# Metabolite differences between flowers and stems of Vitex negundo

Flowers and second-year stem segments were collected from the same field-grown Vitex negundo plants, allowing a paired comparison of the two organs. Extracts in cold methanol/acetonitrile/water were analysed by reversed-phase LC-MS/MS in positive ion mode. Compound names are putative library matches without authentic standards.

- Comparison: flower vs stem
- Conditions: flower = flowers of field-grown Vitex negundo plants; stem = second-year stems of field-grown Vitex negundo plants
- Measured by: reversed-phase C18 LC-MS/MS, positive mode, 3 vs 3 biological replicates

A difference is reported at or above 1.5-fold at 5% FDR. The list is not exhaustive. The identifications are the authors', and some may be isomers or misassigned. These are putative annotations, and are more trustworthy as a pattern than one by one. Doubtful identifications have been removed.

Of 52 compounds compared, 14 were higher and 14 lower in “flower” than in “stem”.

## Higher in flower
name	fold_change	q
10-O-p-Coumaroyl iridoid glucoside	230×	6e-05
Trigonelline	31×	0.0003
Astragalin	21×	0.0003
Proline	9.6×	0.0003
N-Acetylputrescine	7.1×	0.03
Fructose	6.7×	0.001
3-O-p-Coumaroylquinic acid	5.6×	0.002
4',5,7-Trihydroxy-3,6-dimethoxyflavone	4.7×	0.001
LPC 18:3	4.6×	0.005
LPC 18:0	2.8×	0.008
12-Hydroxyjasmonic acid	2.7×	0.008
Ursolic acid	2.5×	0.009
LPE 16:0	2.4×	0.02
Glucose 6-phosphate	1.8×	0.04

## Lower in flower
compound	fold_change	q
Arginine	47×	0.0001
Lutein	27×	0.0003
Vitamin E	24×	0.0003
Adenosine	6.9×	0.002
Oleanolic acid	6.6×	0.001
Chrysoeriol	6.3×	0.002
Stigmasterol	5.8×	0.001
Flavone C-dihexoside	4.3×	0.008
Di-p-coumaroylputrescine	2.7×	0.008
Campesterol	2.7×	0.04
MG 18:1	2.7×	0.008
Luteolin 7-glucoside	2×	0.01
6-Hydroxy-1-{[6-O-(4-hydroxybenzoyl)-beta-D-glucopyranosyl]oxy}-7-methylene-1,4a,5,6,7,7a-hexahydrocyclopenta[c]pyran-4-carboxylic acid	1.6×	0.04
Quercetin	1.6×	0.04

A p-coumaroyl iridoid glucoside is far higher in flowers, which also have more trigonelline, the kaempferol glucoside astragalin and proline. Stems are richer in arginine, a common nitrogen store in woody tissue, and in lutein and tocopherol from green bark, oleanolic acid and the sterols stigmasterol and campesterol.